== Metabolite changes in Staphylococcus aureus strain BPH2947 after transfer from RPMI 1640 to pooled human serum (GC-MS) ==

Cells of the clinical bloodstream isolate S. aureus BPH2947 were grown overnight in brain heart infusion broth, then moved into either pooled human serum or RPMI 1640 medium and shaken at 37 °C for 2 h. This is a simple model of the shift a pathogen faces on entering the bloodstream. Cells were chilled, washed in cold PBS and extracted, and polar metabolites were measured by targeted GC-MS/MS after methoximation and silylation.

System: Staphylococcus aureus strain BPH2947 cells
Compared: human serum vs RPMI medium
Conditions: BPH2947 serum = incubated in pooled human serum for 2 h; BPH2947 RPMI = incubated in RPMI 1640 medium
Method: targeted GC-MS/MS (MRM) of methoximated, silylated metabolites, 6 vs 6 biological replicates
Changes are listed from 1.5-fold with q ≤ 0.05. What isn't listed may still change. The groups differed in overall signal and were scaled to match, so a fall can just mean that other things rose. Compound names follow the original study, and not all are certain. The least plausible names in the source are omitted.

Of 131 compounds tested, 31 were higher and 11 lower in “BPH2947 serum” than in “BPH2947 RPMI”.

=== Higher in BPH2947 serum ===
{"Name": "Linoleic acid", "Factor": "22×", "Replicates agreeing": "6/6", "q": "1e-06"}
{"Name": "3-Hydroxy-3-methylglutaric acid", "Factor": "7.6×", "Replicates agreeing": "6/6", "q": "2e-05"}
{"Name": "Palmitoleic acid", "Factor": "6.6×", "Replicates agreeing": "6/6", "q": "3e-05"}
{"Name": "Valine", "Factor": "6.6×", "Replicates agreeing": "6/6", "q": "2e-05"}
{"Name": "Lysine", "Factor": "6.3×", "Replicates agreeing": "6/6", "q": "5e-05"}
{"Name": "Oleic acid", "Factor": "5.7×", "Replicates agreeing": "6/6", "q": "3e-05"}
{"Name": "Putrescine", "Factor": "5.7×", "Replicates agreeing": "6/6", "q": "3e-05"}
{"Name": "Glutamine", "Factor": "4.9×", "Replicates agreeing": "6/6", "q": 0.0006}
{"Name": "Hypotaurine", "Factor": "4.5×", "Replicates agreeing": "6/6", "q": "1e-06"}
{"Name": "Isoleucine", "Factor": "4.2×", "Replicates agreeing": "6/6", "q": 0.04}
{"Name": "2-Hydroxy-3-methylbutyric acid", "Factor": "4.2×", "Replicates agreeing": "6/6", "q": 0.005}
{"Name": "Leucine", "Factor": "3.8×", "Replicates agreeing": "6/6", "q": 0.005}
{"Name": "Cystathionine", "Factor": "3.3×", "Replicates agreeing": "6/6", "q": "4e-05"}
{"Name": "myo-Inositol", "Factor": "2.9×", "Replicates agreeing": "6/6", "q": 0.004}
{"Name": "Phosphoenolpyruvic acid", "Factor": "2.8×", "Replicates agreeing": "6/6", "q": 0.004}
{"Name": "2-Aminobutyric acid", "Factor": "2.8×", "Replicates agreeing": "6/6", "q": 0.004}
{"Name": "Alanine", "Factor": "2.7×", "Replicates agreeing": "6/6", "q": "4e-05"}
{"Name": "2-Hydroxyglutaric acid", "Factor": "2.7×", "Replicates agreeing": "6/6", "q": 0.0002}
{"Name": "Thymine", "Factor": "2.6×", "Replicates agreeing": "5/6", "q": 0.04}
{"Name": "Dimethylglycine", "Factor": "2.3×", "Replicates agreeing": "6/6", "q": "6e-05"}
{"Name": "Adenosine", "Factor": "2.1×", "Replicates agreeing": "6/6", "q": 0.006}
{"Name": "Guanosine", "Factor": "2.1×", "Replicates agreeing": "6/6", "q": 0.003}
{"Name": "3-Phosphoglyceric acid", "Factor": "2×", "Replicates agreeing": "6/6", "q": 0.04}
{"Name": "2-Phosphoglyceric acid", "Factor": "1.9×", "Replicates agreeing": "6/6", "q": 0.04}
{"Name": "4-Hydroxyproline", "Factor": "1.9×", "Replicates agreeing": "6/6", "q": 0.004}
{"Name": "Nicotinamide", "Factor": "1.8×", "Replicates agreeing": "6/6", "q": 0.004}
{"Name": "Phenylalanine", "Factor": "1.8×", "Replicates agreeing": "6/6", "q": 0.02}
{"Name": "Glycolic acid", "Factor": "1.7×", "Replicates agreeing": "6/6", "q": 0.004}
{"Name": "Homoserine", "Factor": "1.5×", "Replicates agreeing": "6/6", "q": 0.04}
{"Name": "Ethanolamine", "Factor": "1.5×", "Replicates agreeing": "6/6", "q": 0.04}
{"Name": "Methionine", "Factor": "1.5×", "Replicates agreeing": "6/6", "q": 0.02}

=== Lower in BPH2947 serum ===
{"Compound": "Mannitol", "Factor": "9.4×", "Replicates agreeing": "6/6", "q": "4e-05"}
{"Compound": "N-Acetylserine", "Factor": "7×", "Replicates agreeing": "6/6", "q": "3e-05"}
{"Compound": "Cystine", "Factor": "6.4×", "Replicates agreeing": "5/5", "q": 0.004}
{"Compound": "Ribose", "Factor": "5.8×", "Replicates agreeing": "6/6", "q": "4e-06"}
{"Compound": "N-Acetylornithine", "Factor": "3.6×", "Replicates agreeing": "6/6", "q": 0.0007}
{"Compound": "Proline", "Factor": "2.6×", "Replicates agreeing": "6/6", "q": 0.004}
{"Compound": "Asparagine", "Factor": "2.4×", "Replicates agreeing": "6/6", "q": 0.009}
{"Compound": "N-Acetylmannosamine", "Factor": "2×", "Replicates agreeing": "6/6", "q": 0.02}
{"Compound": "Cysteine", "Factor": "1.6×", "Replicates agreeing": "5/6", "q": 0.02}
{"Compound": "3-Hydroxyisovaleric acid", "Factor": "1.6×", "Replicates agreeing": "6/6", "q": 0.002}
{"Compound": "2-Aminopimelic acid", "Factor": "1.6×", "Replicates agreeing": "6/6", "q": 0.0001}

Linoleic acid rises most in serum-exposed cells, about 22-fold; palmitoleic acid rises 6.6-fold and oleic acid 5.7-fold. Branched-chain amino acids, lysine, glutamine and putrescine also increase, while mannitol, N-acetylserine and cystine fall. Serum and RPMI differ in their nutrients, so some of these shifts probably reflect uptake of what each medium supplies, such as serum fatty acids or RPMI cystine, rather than synthesis by the bacterium.